**LPC 22:0**

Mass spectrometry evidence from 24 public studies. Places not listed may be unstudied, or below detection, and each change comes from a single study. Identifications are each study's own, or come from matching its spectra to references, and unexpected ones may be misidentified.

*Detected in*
  blood serum (Mus musculus) — 7 studies
  blood plasma (Homo sapiens) — 3 studies
  blood plasma (Mus musculus) — 3 studies
  liver (Mus musculus) — 3 studies
  blood serum (Homo sapiens) — 1 study
  esophageal squamous cell carcinoma cells (Homo sapiens) — 1 study
  skin wound (Mus musculus) — 1 study
  tear fluid (Mus musculus) — 1 study
  cecal contents (Mus musculus) — 1 study
  gastrocnemius muscle (Mus musculus) — 1 study
  heart (Mus musculus) — 1 study
  milk (Mus musculus) — 1 study
  skin (Mus musculus) — 1 study
  brain (Mus musculus) — 1 study
  blood serum (Rattus norvegicus) — 1 study

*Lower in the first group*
  maternal MASLD with resilient litters vs control dams — early milk (lactation days 1-3 composite) of mouse dams — 1.6× (n=18)